Small molecules in serum-free DMEM conditioned by Staphylococcus epidermidis (LC-MS, positive mode)

Staphylococcus epidermidis was grown to mid-log phase, washed, and incubated in serum-free DMEM for 48 hours at 37 °C. The bacteria were removed and the filtered medium was kept as a candidate microbial product for immunotherapy. Reverse-phase LC-MS in positive ion mode was used to detect its small molecules.

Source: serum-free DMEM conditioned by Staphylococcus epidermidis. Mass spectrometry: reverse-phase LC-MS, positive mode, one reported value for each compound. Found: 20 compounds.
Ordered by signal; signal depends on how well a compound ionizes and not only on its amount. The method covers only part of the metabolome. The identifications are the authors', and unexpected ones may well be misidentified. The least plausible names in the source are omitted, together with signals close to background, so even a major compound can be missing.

* Phenethylamine
* Phenylalanine
* Valine
* Tyrosine
* Pantothenic acid
* Tryptophan
* Methionine
* Thiamine
* Tyramine
* Glutamic acid
* Histidine
* Pyroglutamic acid
* Choline
* Lysine
* Methionine sulfoxide
* Riboflavin
* Adenine
* Adenosine
* 4-Methyl-5-thiazoleethanol
* 5'-Methylthioadenosine

Phenethylamine, the decarboxylation product of phenylalanine, ranks first, and tyramine is also detected. Most other entries, such as valine, tyrosine, pantothenic acid, thiamine and choline, are medium components, and intensity ranking depends partly on ionization efficiency.